== CAR 7:0 ==

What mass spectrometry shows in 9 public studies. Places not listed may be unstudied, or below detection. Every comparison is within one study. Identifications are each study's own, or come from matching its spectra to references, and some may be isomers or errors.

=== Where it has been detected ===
- urine (Homo sapiens)	5 studies
- colon (Homo sapiens)	1 study
- colon (Macaca fascicularis)	1 study
- liver (Mus musculus)	1 study
- blood serum (Ovis aries)	1 study